# Cerulein-induced acute pancreatitis and cecal metabolites in intestinal Muc2-knockout mice (negative-ion LC-MS)

Mice lacking MUC2, the main gel-forming mucin of the intestinal mucus layer, only in intestinal epithelial cells were given repeated intraperitoneal injections of cerulein, a cholecystokinin analogue that overstimulates acinar cells and causes acute pancreatitis. Cecal contents from these mice were compared with those from untreated knockout mice. Losing the mucus barrier changes the gut microbiota and brings bacteria closer to the epithelium.

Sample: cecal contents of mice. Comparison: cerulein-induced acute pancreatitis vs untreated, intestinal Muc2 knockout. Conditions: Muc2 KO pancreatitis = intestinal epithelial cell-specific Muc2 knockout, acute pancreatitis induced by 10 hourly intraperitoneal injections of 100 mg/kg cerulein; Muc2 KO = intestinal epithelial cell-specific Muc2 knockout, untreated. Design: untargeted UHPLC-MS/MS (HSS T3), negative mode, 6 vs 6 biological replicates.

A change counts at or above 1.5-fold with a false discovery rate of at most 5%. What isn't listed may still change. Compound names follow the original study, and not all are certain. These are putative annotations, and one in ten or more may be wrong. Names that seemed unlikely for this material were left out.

Of 192 compounds tested, 7 were higher and 2 lower in “Muc2 KO pancreatitis” than in “Muc2 KO”.

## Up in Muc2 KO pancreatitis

| name | fold | consistent replicates |
| --- | --- | --- |
| p-Cresol sulfate | 4.3-fold | 6/6 |
| Glu-Lys | 3.8-fold | 6/6 |
| Glycerophosphoethanolamine | 2.8-fold | 6/6 |
| LPE 18:0 | 2.1-fold | 6/6 |
| 12-Ketodeoxycholic acid | 2.1-fold | 6/6 |
| 3,4-Dihydroxyphenylacetic acid | 1.7-fold | 6/6 |
| LPE 18:2 | 1.6-fold | 6/6 |

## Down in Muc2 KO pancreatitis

| metabolite | fold | consistent replicates |
| --- | --- | --- |
| Ile-Arg | 3.6-fold | 6/6 |
| Gly-Met | 2.8-fold | 6/6 |

p-Cresol sulfate shows the largest rise. Bacteria make p-cresol from tyrosine, and the host then sulfates it. Lysophosphatidylethanolamines (18:0, 18:2) and glycerophosphoethanolamine also increase, consistent with more membrane phospholipid breakdown products in the lumen.